Title: Metabolites detected in the seeds of ripe yellow pepper (Capsicum annuum) fruit by negative-ion LC-MS

Seeds were dissected from pepper fruits harvested when the peel had turned fully yellow, with fruits from each plant pooled. Ground, freeze-dried seed was extracted in methanol, acetonitrile and water and profiled by untargeted reverse-phase UPLC-QTOF mass spectrometry in negative ion mode. Compounds were named by database matching.

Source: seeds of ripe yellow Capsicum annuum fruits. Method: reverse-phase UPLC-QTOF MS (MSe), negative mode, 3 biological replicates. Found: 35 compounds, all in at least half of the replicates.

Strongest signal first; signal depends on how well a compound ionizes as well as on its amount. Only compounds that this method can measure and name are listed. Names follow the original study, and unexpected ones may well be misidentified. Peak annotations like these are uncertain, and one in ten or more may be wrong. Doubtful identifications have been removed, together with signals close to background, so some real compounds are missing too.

rank	compound
1	LPE 16:0
2	9,12,13-TriHOME
3	LPE 18:1
4	LPC 18:2
5	LPG 16:0
6	Quinic acid
7	Palmitic acid
8	Isocitric acid
9	9-HODE
10	LPC 18:0
11	Tryptophan
12	Malic acid
13	Glutathione disulfide
14	Ferulic acid
15	Mannose 6-phosphate
16	Ribose
17	Glyceric acid
18	UMP
19	GMP
20	Stearic acid
21	Protocatechuic acid
22	12,13-DiHOME
23	Phe-Tyr
24	Abscisic acid glucose ester
25	Glutathione
26	Ala-Glu
27	Astragalin
28	Tyrosine
29	Capsaicin
30	Guanosine
31	UDP-galactose
32	Adenine
33	IMP
34	Leu-Phe
35	Leu-Gln

Lysophospholipids (LPE 16:0, LPE 18:1, LPC 18:2) and the oxidized linoleic acid derivative 9,12,13-TriHOME give the strongest signals. This lipid-heavy pattern fits oil-storing seeds. Ferulic acid, a phenolic acid found in seed coats, also ranks fairly high.